Title: Intracellular metabolites of mouse iBMDM macrophages after 2 h and 24 h exposure to branched-chain α-keto acids

Immortalized mouse bone marrow-derived macrophages were given fresh DMEM complete medium alone or with 200 µM of one of three branched-chain α-keto acids: α-ketoisocaproate (KIC, from leucine), α-keto-β-methylvalerate (KMV, from isoleucine) or α-ketoisovalerate (KIV, from valine). Cells were extracted at 2 and 24 hours and analysed by GC×GC-TOF mass spectrometry. These keto acids can be transaminated back to their amino acids or oxidized by the branched-chain keto acid dehydrogenase complex to acyl-CoAs that feed the TCA cycle.

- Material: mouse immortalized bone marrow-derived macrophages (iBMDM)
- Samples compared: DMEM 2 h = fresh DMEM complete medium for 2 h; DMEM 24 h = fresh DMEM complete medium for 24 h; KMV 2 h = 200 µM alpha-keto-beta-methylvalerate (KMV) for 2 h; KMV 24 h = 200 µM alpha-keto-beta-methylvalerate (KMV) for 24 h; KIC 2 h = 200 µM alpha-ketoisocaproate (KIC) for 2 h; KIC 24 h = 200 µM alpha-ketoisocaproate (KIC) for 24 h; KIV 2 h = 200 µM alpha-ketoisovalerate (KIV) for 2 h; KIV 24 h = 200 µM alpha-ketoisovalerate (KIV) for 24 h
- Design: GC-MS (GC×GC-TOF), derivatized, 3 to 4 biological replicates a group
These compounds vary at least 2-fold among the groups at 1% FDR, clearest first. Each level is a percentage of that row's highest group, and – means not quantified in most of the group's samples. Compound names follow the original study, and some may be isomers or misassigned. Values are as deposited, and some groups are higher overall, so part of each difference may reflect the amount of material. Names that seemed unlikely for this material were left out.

Compound	DMEM 2 h	DMEM 24 h	KMV 2 h	KMV 24 h	KIC 2 h	KIC 24 h	KIV 2 h	KIV 24 h
2-Oxoglutaric acid	45	25	86	47	100	55	73	55
Glycerol 3-phosphate	100	34	92	30	97	31	88	34
Succinic acid	53	23	67	39	100	54	59	42
2-Hydroxyglutaric acid	79	29	99	53	100	60	91	60
Glutamine	100	46	85	29	65	33	86	48
Methionine	13	53	12	37	100	44	22	36
Aspartic acid	100	55	84	40	77	39	79	51
Leucine	76	40	78	33	100	84	69	41
Lactic acid	33	39	50	50	61	100	39	45
Glycine	45	100	52	71	80	91	48	68
Hexose	61	45	60	71	100	100	60	53

Leucine is highest in KIC-treated cells at both times, consistent with transamination of KIC to leucine, and 2-oxoglutarate and succinate peak in KIC-treated cells at 2 h. Glutamine and glycerol 3-phosphate are higher at 2 h than at 24 h in every treatment, so time after the medium change accounts for much of the variation. Lactate peaks in KIC-treated cells at 24 h.